Title: N-Carbamoylvaline

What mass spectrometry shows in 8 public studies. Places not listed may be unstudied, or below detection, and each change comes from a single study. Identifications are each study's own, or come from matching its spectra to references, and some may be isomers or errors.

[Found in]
blood serum (Homo sapiens) — 3 studies
urine (Homo sapiens) — 2 studies
blood plasma (Homo sapiens) — 2 studies
blood serum (Sus scrofa) — 1 study